CAR 10:0

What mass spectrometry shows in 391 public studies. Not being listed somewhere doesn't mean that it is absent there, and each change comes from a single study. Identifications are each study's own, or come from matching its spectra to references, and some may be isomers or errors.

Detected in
- blood serum (Homo sapiens)  49 studies
- blood plasma (Homo sapiens)  48 studies
- blood serum (Mus musculus)  45 studies
- feces (Homo sapiens)  19 studies
- urine (Homo sapiens)  13 studies
- liver (Mus musculus)  13 studies
- blood plasma (Mus musculus)  11 studies
- blood serum (Rattus norvegicus)  11 studies
- blood (Homo sapiens)  9 studies
- feces (Mus musculus)  9 studies
- liver (Rattus norvegicus)  5 studies
- colon contents (Mus musculus)  4 studies
- brain (Mus musculus)  4 studies
- blood serum (Sus scrofa)  4 studies
- saliva (Homo sapiens)  3 studies
- red blood cells (Homo sapiens)  3 studies
- gastrocnemius muscle (Mus musculus)  3 studies
- blood plasma (Rattus norvegicus)  3 studies
- blood plasma (Sus scrofa)  3 studies
- blood plasma (Bos taurus)  2 studies
- blood serum (Bos taurus)  2 studies
- colorectal tumor (Homo sapiens)  2 studies
- nasal lavage fluid (Homo sapiens)  2 studies
- skeletal muscle (Homo sapiens)  2 studies
- dried blood spot (Homo sapiens)  2 studies
- breast milk (Homo sapiens)  2 studies
- synovial fluid (Homo sapiens)  2 studies
- heart left ventricle (Mus musculus)  2 studies
- hepatocellular carcinoma (Mus musculus)  2 studies
- colon (Mus musculus)  2 studies
- skeletal muscle (Mus musculus)  2 studies
- skin (Mus musculus)  2 studies
- heart (Mus musculus)  2 studies
- quadriceps muscle (Mus musculus)  2 studies
- blood plasma (Ovis aries)  2 studies
- longissimus dorsi muscle (Ovis aries)  2 studies
- blood serum (Ovis aries)  2 studies
- esophagus (Rattus norvegicus)  2 studies
- biceps femoris muscle (Sus scrofa)  2 studies
- intestinal contents (Acrossocheilus fasciatus)  1 study
- skin (Ahaetulla prasina)  1 study
- coelomic fluid (Azumapecten farreri)  1 study
- jejunum (Bos grunniens)  1 study
- jejunum (Bos grunniens with Escherichia coli)  1 study
- jejunum (Bos grunniens with Escherichia coli with Pediococcus pentosaceus)  1 study
- jejunal contents (Bos taurus)  1 study
- feces (Bos taurus)  1 study
- rumen fluid (Bos taurus)  1 study
- blood plasma (Canis lupus familiaris)  1 study
- semen (Capra hircus)  1 study
- skeletal muscle (Capra hircus)  1 study
- rumen fluid (Capra hircus)  1 study
- rectal contents (Capra hircus)  1 study
- blood serum (Capra hircus)  1 study
- ovary (Capra hircus)  1 study
- uterus (Capra hircus)  1 study
- antler tip mesenchyme (Cervus nippon)  1 study
- CHO cells (Cricetulus griseus)  1 study
- intestinal contents (Cyprinus carpio)  1 study
- larva (Danio rerio)  1 study
- gut (Eisenia fetida)  1 study
- epidermis (Epinephelus fuscoguttatus x Epinephelus lanceolatus)  1 study
- hepatopancreas (Eriocheir sinensis)  1 study
- cultured cells (Euglena gracilis)  1 study
- lung (Gallus gallus)  1 study
- lung (Gallus gallus with Avian orthoavulavirus 1)  1 study
- breast muscle (Gallus gallus)  1 study
- cecum (Gallus gallus)  1 study
- jejunal contents (Gallus gallus)  1 study
- liver (Gallus gallus)  1 study
- subcutaneous adipose tissue (Gallus gallus domesticus)  1 study
- HCT116 cells (Homo sapiens)  1 study
- liver (Homo sapiens)  1 study
- T47D cells (Homo sapiens)  1 study
- myometrium (Homo sapiens)  1 study
- carotid atherosclerotic plaque (Homo sapiens)  1 study
- NCI-H28 cells (Homo sapiens)  1 study
- vagina (Homo sapiens)  1 study
- bronchoalveolar lavage fluid (Homo sapiens)  1 study
- heart left ventricle (Homo sapiens)  1 study
- colostrum (Homo sapiens)  1 study
- stomach (Homo sapiens)  1 study
- diabetic foot ulcer (Homo sapiens with Staphylococcus aureus)  1 study
- colon (Homo sapiens)  1 study
- THLE-2 cells (Homo sapiens)  1 study
- NCI-H460 cells (Homo sapiens)  1 study
- left atrial appendage (Homo sapiens)  1 study
- cerebrospinal fluid (Homo sapiens)  1 study
- tear fluid (Homo sapiens)  1 study
- seminal plasma (Homo sapiens)  1 study
- platelets (Homo sapiens)  1 study
- N/TERT-1 cells (Homo sapiens)  1 study
- A549 cells (Homo sapiens)  1 study
- A549 cells (Homo sapiens with Alphainfluenzavirus influenzae)  1 study
- 786-O xenograft tumor (Homo sapiens with Mus musculus)  1 study
- kidney (Homo sapiens)  1 study
- vitreous humor (Homo sapiens)  1 study
- gastric cancer cell lines (Homo sapiens)  1 study
- AGS cells (Homo sapiens with Helicobacter pylori)  1 study
- AGS cells (Homo sapiens with Helicobacter pylori with Latilactobacillus sakei)  1 study
- AGS cells (Homo sapiens)  1 study
- breast (Homo sapiens)  1 study
- bronchial epithelial lining fluid (Homo sapiens)  1 study
- sputum (Homo sapiens)  1 study
- colorectal cancer organoids (Homo sapiens)  1 study
- skin (Homo sapiens)  1 study
- patient-derived xenograft tumor (Homo sapiens with Mus musculus)  1 study
- breast tumor (Homo sapiens)  1 study
- meconium (Homo sapiens)  1 study
- blood plasma (Homo sapiens with Trypanosoma brucei)  1 study
- uterine fluid (Homo sapiens)  1 study
- blood plasma (Homo sapiens with Plasmodium falciparum)  1 study
- semen (Homo sapiens)  1 study
- glioblastoma xenograft (Homo sapiens with Mus musculus)  1 study
- nasal mucus (Homo sapiens)  1 study
- colorectum (Homo sapiens)  1 study
- follicular fluid (Homo sapiens)  1 study
- pancreas (Homo sapiens)  1 study
- Panc 10.05 cells (Homo sapiens)  1 study
- forewing (Lycorma delicatula)  1 study
- anterior insular cortex (Macaca fascicularis)  1 study
- parietal cortex (Macaca fascicularis)  1 study
- primary visual cortex (Macaca fascicularis)  1 study
- colon (Macaca fascicularis)  1 study
- urine (Macaca mulatta with Plasmodium knowlesi)  1 study
- hepatopancreas (Macrobrachium rosenbergii)  1 study
- intestinal contents (Micropterus salmoides)  1 study
- bone marrow-derived dendritic cells (Mus musculus)  1 study
- duodenal contents (Mus musculus)  1 study
- jejunal contents (Mus musculus)  1 study
- ileal contents (Mus musculus)  1 study
- enthesis interstitial fluid (Mus musculus)  1 study
- sperm (Mus musculus)  1 study
- blood (Mus musculus)  1 study
- dorsal skin (Mus musculus)  1 study
- B16 cells (Mus musculus)  1 study
- oral squamous cell carcinoma (Mus musculus)  1 study
- femur (Mus musculus)  1 study
- MPC-5 cells (Mus musculus)  1 study
- cecal contents (Mus musculus)  1 study
- tumor-associated macrophages (Mus musculus)  1 study
- skin wound (Mus musculus)  1 study
- feces (Mus musculus with Limosilactobacillus fermentum)  1 study
- 4T1 tumor (Mus musculus)  1 study
- colorectal tumor (Mus musculus)  1 study
- lung (Mus musculus)  1 study
- heart ventricle (Mus musculus)  1 study
- visceral white adipose tissue (Mus musculus)  1 study
- placenta (Mus musculus)  1 study
- fetal serum (Mus musculus)  1 study
- kidney (Mus musculus)  1 study
- cerebral cortex (Mus musculus)  1 study
- hippocampus (Mus musculus)  1 study
- articular cartilage (Mus musculus)  1 study
- bone marrow monocytes (Mus musculus)  1 study
- testis (Mus musculus)  1 study
- blood serum (Oreochromis niloticus)  1 study
- longissimus dorsi muscle (Oryctolagus cuniculus)  1 study
- feces (Ovis aries)  1 study
- kidney (Rattus norvegicus)  1 study
- myocardium (Rattus norvegicus)  1 study
- left ventricle (Rattus norvegicus)  1 study
- feces (Rhinolophus ferrumequinum)  1 study
- intestine (Seriola dumerili)  1 study
- intestinal contents (Siniperca chuatsi)  1 study
- feces (Sus scrofa)  1 study
- cervix (Sus scrofa)  1 study
- endometrium (Sus scrofa)  1 study
- jejunum (Sus scrofa)  1 study
- placenta (Sus scrofa)  1 study
- milk (Sus scrofa)  1 study
- longissimus dorsi muscle (Sus scrofa)  1 study
- heart (Sus scrofa)  1 study
- liver (Sus scrofa)  1 study
- pupa (Telenomus remus)  1 study

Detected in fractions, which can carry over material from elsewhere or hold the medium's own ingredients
- duodenum, mucus (Camelus bactrianus)  1 study
- urine, extracellular vesicles (Homo sapiens)  1 study
- glioblastoma stem cells, culture medium (Homo sapiens)  1 study
- glioblastoma stem cells, culture medium (Homo sapiens with Rattus norvegicus)  1 study
- gastric cancer organoids, culture medium (Homo sapiens)  1 study
- HCE-T cells, culture medium (Homo sapiens)  1 study
- red blood cells, erythrocytes (Homo sapiens)  1 study
- brain organoids, culture medium (Rattus norvegicus)  1 study

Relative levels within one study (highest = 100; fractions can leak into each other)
- Homo sapiens: blood plasma 100, blood 76, red blood cells 41

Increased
- 30 days after discharge vs acute COVID-19 [blood plasma of patients with non-severe COVID-19]: 1.9× (n=40)
- Saccharomyces boulardii vs none, both with acute pancreatitis [blood serum of C57BL/6 mice with cerulein-induced acute pancreatitis]: 1.7× (n=6)
- podophyllotoxin (20 mg/kg/day) vs control [serum of Sprague-Dawley rats]: 1.6× (n=7)
- high-fat diet vs standard diet, wild type [blood serum of adult male C57BL/6J mice]: 3.7× (n=4)
- high-fat diet vs standard diet, NQO1 transgenic [blood serum of adult male C57BL/6J mice]: 3.1× (n=5)
- fatal vs asymptomatic COVID-19 [serum of adult COVID-19 patients without major comorbidities]: 2.1× (n=16)
- end-stage renal disease vs healthy [blood serum of adults]: 2.3× (n=68)
- calorie restriction (fasted overnight) vs ad libitum feeding (not fasted) [blood serum of 87-week-old female C57BL/6J mice]: 1.6× (n=8)
- Peptostreptococcus stomatis vs no bacterial intervention [colorectal tumours of AOM/DSS-treated female C57BL/6J mice]: 1.8× (n=3)
- Faecalibacterium prausnitzii plus Peptostreptococcus stomatis vs no bacterial intervention [colorectal tumours of AOM/DSS-treated female C57BL/6J mice]: 3.8× (n=3)
- infants vs their mothers, 3 months postpartum [stool of human infants vs stool of postpartum mothers]: 66× (n=41)
- DSS-induced colitis vs untreated control [feces of adult C57BL/6J mice]: 6.2× (n=8)
- antibiotic treatment vs untreated [feces of female C57BL/6J mice]: quantified only in antibiotics (n=8)
- cecal transfer from exercise-trained vs sedentary donors, both with hindlimb immobilization [gastrocnemius muscle of adult female C57BL/6J mice]: 2.7× (n=9)
- ECI2 overexpression vs negative control vector [human HCT116 colorectal cancer cells]: 1.9× (n=3)
- high-fat diet vs chow, wild type at 4 months [heart ventricle tissue of mice]: 2.1× (n=10)
- high-fat diet vs chow, ob/ob at 2 months [heart ventricle tissue of mice]: 2.1× (n=10)
- K252a vs no K252a, both with hUC-MSC treatment and surgery [hippocampus of aged (18-month-old) male C57BL/6 mice]: 1.6× (n=4)
- high-fat diet vs control diet [intestinal contents of largemouth bass (Micropterus salmoides)]: 2.6× (n=6)
- dietary Cetobacterium somerae LY-01 vs none, both on a high-fat diet [intestinal contents of largemouth bass (Micropterus salmoides)]: 1.6× (n=6)
- ccRCC tumour vs adjacent normal kidney [surgically resected human kidney tissue from clear cell renal cell carcinoma patients]: 7.3× (n=11)
- high-fat high-sucrose diet vs low-fat low-sucrose diet [liver of C57BL/6 mice]: 2.2× (n=8)
- PDAC tumor vs non-tumor pancreatic tissue [pancreatic tissue from patients with pancreatic ductal adenocarcinoma]: 1.7× (n=33)
- 2 °C vs 26 °C for 4 h [pupae of the egg parasitoid Telenomus remus dissected from Spodoptera frugiperda host eggs]: 1.7× (n=6)
- high-fat diet vs standard diet, NQO1 transgenic [skeletal muscle of adult male C57BL/6J mice]: 2.8× (n=5)
- acute wound edge day 7 vs unwounded skin [skin biopsies from the lower leg of older human adults]: 3.6× (n=13)
- acute wound edge day 7 vs day 1 [skin biopsies from the lower leg of older human adults]: 2.1× (n=13)
- chronic venous ulcer edge vs unwounded skin [skin biopsies from the lower leg of older human adults]: 2.3× (n=9)

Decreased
- 18-month-old vs 2-month-old [knee articular cartilage of wild-type male mice]: 2.6× (n=6)
- hepatocellular carcinoma vs healthy donors [human blood plasma]: 3.3× (n=35)
- benign hepatic lesions vs healthy donors [human blood plasma]: 3× (n=35)
- chronic kidney disease vs healthy [human serum]: 1.9× (n=9)
- oxymatrine 160 mg/kg (8 weeks) vs untreated, both on high-fat diet [serum of Sprague-Dawley rats]: 1.6× (n=6)
- Charles River (hyperparasitemia-susceptible) vs Jackson (resistant) vendor mice [blood serum of 7-week-old female C57BL/6 mice]: 2× (n=6)
- lactating cows vs heifers, both under normal conditions [blood serum of Holstein dairy cattle]: 2.7× (n=6)
- liver cirrhosis vs healthy [human blood serum]: 2× (n=26)
- breast cancer vs healthy controls [blood serum of adult women]: 2.2× (n=27)
- 12 months vs 6 months, vaginally delivered non-allergic infants [feces of human infants at risk of allergy]: 11× (n=39)
- myocardial ischemia-reperfusion (infarct border zone) vs sham [left ventricular myocardium of male C57BL/6J mice]: 2.5× (n=8)
- podophyllotoxin (20 mg/kg/day) vs control [kidney of Sprague-Dawley rats]: 2× (n=7)
- 2 months old vs newborn [ovaries of female Jining Gray goats]: 1.9× (n=5)
- 4 months old vs 2 months old [ovaries of female Jining Gray goats]: 2.1× (n=5)
- chronic kidney disease vs healthy [human urine]: 2.2× (n=9)
- 2 months old vs newborn [uterus of female Jining Gray goats]: 2.3× (n=5)

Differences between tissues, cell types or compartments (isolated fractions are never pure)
- ileal vs duodenal Peyer's patches [Camelus bactrianus mucus]: 21× lower (n=6)
- liver vs dorsal skin, both after ethanol alone [Mus musculus]: 1.9× higher (n=3)
- red blood cell fraction vs plasma [Homo sapiens]: 2.4× lower (n=4)